Title: Metabolite changes in Candida albicans lacking the ATP synthase δ subunit (ATP16) versus wild type

ATP16 encodes the δ subunit of the mitochondrial F1Fo-ATP synthase, part of the central stalk that couples proton flow to ATP synthesis. A homozygous atp16 deletion was made in strain SC5314 with the SAT1-flipper method, and mutant and wild-type cells were grown in YNB with 2% glucose for 12 hours before targeted LC-MS/MS of central carbon and energy metabolites. The mutant has reduced oxidative ATP synthesis but is reported to keep ATP levels through enhanced glycolysis, while showing reduced phosphofructokinase activity and attenuated virulence.

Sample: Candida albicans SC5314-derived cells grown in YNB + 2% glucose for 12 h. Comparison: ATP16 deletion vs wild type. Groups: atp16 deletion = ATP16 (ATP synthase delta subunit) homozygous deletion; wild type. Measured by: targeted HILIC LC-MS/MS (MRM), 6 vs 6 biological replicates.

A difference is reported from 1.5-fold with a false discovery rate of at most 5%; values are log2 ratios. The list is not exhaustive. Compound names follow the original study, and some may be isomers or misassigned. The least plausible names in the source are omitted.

Of 31 compounds tested, 3 were higher and 4 lower in “atp16 deletion” than in “wild type”.

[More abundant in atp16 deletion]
* Pyruvic acid — +1.2
* GMP — +0.8
* GDP — +0.6

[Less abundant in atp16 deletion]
* Lactic acid — -2.2
* Isocitric acid — -2.0
* cis-Aconitic acid — -1.9
* Fructose 1,6-bisphosphate — -1.0

Pyruvate rises while fructose 1,6-bisphosphate and lactate fall. Two aconitase intermediates, cis-aconitate and isocitrate, are lower, pointing to altered early TCA-cycle flux, and the guanine nucleotides GMP and GDP are higher. A strain with ATP16 restored behaves like wild type, so the changes track the deletion rather than the particular mutant isolate.